Title: Fecal metabolites in cats with inflammatory bowel disease compared with healthy cats

Feces from pet cats with inflammatory bowel disease were compared with feces from healthy cats using untargeted liquid chromatography–tandem mass spectrometry. Feline inflammatory bowel disease is a chronic inflammation of the intestinal lining that causes vomiting, diarrhoea and weight loss, and it alters the gut microbiota whose products make up much of the fecal metabolome.

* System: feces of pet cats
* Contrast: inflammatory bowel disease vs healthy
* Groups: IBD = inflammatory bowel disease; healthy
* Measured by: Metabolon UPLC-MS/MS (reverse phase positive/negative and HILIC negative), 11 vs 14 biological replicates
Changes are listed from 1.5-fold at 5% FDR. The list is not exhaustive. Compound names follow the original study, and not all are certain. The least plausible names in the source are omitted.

Of 689 compounds tested, none was higher and 4 lower in “IBD” than in “healthy”.

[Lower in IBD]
molecule	factor
Oxindole-3-acetic acid	20-fold
3-Methylglutaconic acid	7.6-fold
3-(3-Hydroxyphenyl)propanoic acid	4.8-fold
Methylguanidine	3.3-fold

All of the significant changes are decreases, led by oxindole-3-acetic acid, which derives from tryptophan via indole-3-acetic acid. 3-(3-Hydroxyphenyl)propanoic acid, which gut bacteria make from dietary polyphenols, also falls, consistent with an altered microbiota.